**3-Ureidoisobutyric acid**

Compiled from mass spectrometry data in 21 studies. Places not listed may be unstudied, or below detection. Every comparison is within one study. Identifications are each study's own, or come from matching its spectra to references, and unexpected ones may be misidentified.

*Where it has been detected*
* blood serum (Mus musculus) [5 studies]
* feces (Homo sapiens) [3 studies]
* liver (Mus musculus) [3 studies]
* feces (Mus musculus) [2 studies]
* blood plasma (Bos taurus) [1 study]
* jejunal contents (Bos taurus) [1 study]
* feces (Bos taurus) [1 study]
* feces (Felis catus) [1 study]
* blood plasma (Homo sapiens) [1 study]
* blood plasma (Mus musculus) [1 study]
* epididymal white adipose tissue (Mus musculus) [1 study]
* visceral white adipose tissue (Mus musculus) [1 study]
* cecal content (Rattus norvegicus) [1 study]
* blood serum (Sus scrofa) [1 study]

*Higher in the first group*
* blood serum of 24-week-old FVB mice; high-fat diet vs control diet, both wild type: 5.4× (n=6)
* blood serum of 24-week-old FVB mice; high-fat diet vs control diet, both Hi-MYC: 3.7× (n=6)

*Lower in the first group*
* feces of female C57BL/6J mice; antibiotic treatment vs untreated: 17× (n=8)
* liver of male ICR mice; tetracycline vs saline: 3.1× (n=7)